Fecal metabolite changes across weaning in Hu sheep lambs, negative-ion LC-MS

Hu sheep lambs were weaned from their ewes at 30, 40 or 50 days of age, and rectal feces were swabbed three days after weaning and three days before it. Weaning moves lambs from a milk-based diet to solid feed and is also a stressor, and both reshape the gut microbiota. Samples from all three weaning ages and all three weaning strategies (abrupt, single intermittent separation and two-stage intermittent separation) are pooled within each side, and the two sides differ by a few days of age as well as by weaning.

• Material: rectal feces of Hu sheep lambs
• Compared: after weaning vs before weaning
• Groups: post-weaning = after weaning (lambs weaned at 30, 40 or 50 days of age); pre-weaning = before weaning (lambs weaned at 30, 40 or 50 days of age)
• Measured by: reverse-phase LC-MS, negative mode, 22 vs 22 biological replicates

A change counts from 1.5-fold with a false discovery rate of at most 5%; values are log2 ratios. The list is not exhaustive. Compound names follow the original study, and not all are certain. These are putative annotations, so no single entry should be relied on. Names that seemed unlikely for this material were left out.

Of 62 compounds compared, 2 were higher and 3 lower in “post-weaning” than in “pre-weaning”.

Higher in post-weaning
• Pseudouridine; +2.8, 17/17 agree
• Guanosine; +2.5, 16/17 agree

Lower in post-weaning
• Glycodeoxycholic acid; -1.7, 15/17 agree
• Chenodeoxycholic acid; -0.7, 15/17 agree
• Acetylglycine; -0.6, 17/17 agree

The nucleosides pseudouridine and guanosine are higher after weaning, while glycodeoxycholic acid and chenodeoxycholic acid are lower. Pseudouridine is a modified nucleoside released mainly when RNA is broken down. Because feces pools host, microbial and dietary material, these shifts may reflect changes in diet and microbial community rather than in the lambs' own metabolism.